**TG 18:1_30:0**

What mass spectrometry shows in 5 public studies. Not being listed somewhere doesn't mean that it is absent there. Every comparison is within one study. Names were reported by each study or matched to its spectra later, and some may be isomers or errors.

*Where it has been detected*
• N/TERT-1 cells (Homo sapiens)  1 study
• blood serum (Homo sapiens)  1 study
• blood plasma (Homo sapiens)  1 study
• breast cancer cell lines (Homo sapiens)  1 study
• EO771 cells (Mus musculus)  1 study

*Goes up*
• EDTA blood plasma of adults; 6-month convalescence vs acute COVID-19: 1.9x (n=117)